Title: Shoot metabolites of Arabidopsis thaliana wild type and the mto1 and tt4 mutants

Aerial parts of individual 18-day-old Arabidopsis thaliana seedlings (Col-0 wild type and two mutants in the same background) grown on MS medium with 1% sucrose were profiled by GC-TOF mass spectrometry after methoximation and trimethylsilylation. The mto1 mutant carries a lesion in cystathionine gamma-synthase (CGS1) that removes the feedback control of methionine biosynthesis, so it over-accumulates soluble methionine. The tt4 mutant lacks chalcone synthase, the first enzyme of flavonoid biosynthesis, and so makes no flavonoids. Neither mutant looks visibly different from wild type under normal growth conditions.

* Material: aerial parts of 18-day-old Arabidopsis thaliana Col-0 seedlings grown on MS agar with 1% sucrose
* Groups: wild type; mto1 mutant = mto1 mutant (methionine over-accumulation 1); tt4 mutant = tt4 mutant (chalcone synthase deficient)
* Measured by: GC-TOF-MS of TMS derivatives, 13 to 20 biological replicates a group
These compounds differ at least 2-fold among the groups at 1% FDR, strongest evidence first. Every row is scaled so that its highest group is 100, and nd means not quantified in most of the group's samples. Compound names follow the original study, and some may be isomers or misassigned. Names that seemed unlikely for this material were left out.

molecule	wild type	mto1 mutant	tt4 mutant
Homocysteine	2	100	2
Methionine	3	100	3
Fructose 6-phosphate	47	100	41
Ornithine	44	100	45
Arginine	42	100	45
Uracil	97	49	100
Pipecolic acid	100	44	66

Methionine and its precursor homocysteine are far higher in mto1 than in the other two genotypes, which fits the loss of feedback control on methionine synthesis. Ornithine and arginine also peak in mto1 and move together, but arginine can partly convert to ornithine during silylation, so their shared pattern in GC-MS data should be read cautiously. Flavonoids, the compounds missing from tt4, are not captured by this GC-MS method.